**PC O-16:1_16:0**

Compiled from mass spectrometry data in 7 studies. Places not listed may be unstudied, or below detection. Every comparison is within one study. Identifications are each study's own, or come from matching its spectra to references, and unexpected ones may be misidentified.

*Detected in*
blood serum (Homo sapiens): 1 study
breast cancer xenograft (Homo sapiens with Mus musculus): 1 study
breast cancer xenograft (Homo sapiens with Mus musculus with Gallus gallus): 1 study
blood plasma (Homo sapiens): 1 study
OVCAR-8 cells (Homo sapiens): 1 study
786-O cells (Homo sapiens): 1 study
heart (Mus musculus): 1 study
C2C12 cells (Mus musculus): 1 study
kidney (Mus musculus): 1 study

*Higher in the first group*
ischemia-reperfusion injury (45 days) vs uninjured, young mice — kidneys of male C57BL/6J mice — 1.8× (n=3)
ischemia-reperfusion injury (45 days) vs uninjured, aged mice — kidneys of male C57BL/6J mice — 2.5× (n=3)

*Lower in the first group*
two-hit HFpEF (high-fat diet + L-NAME) vs control — heart tissue of mice — 1.7× (n=3)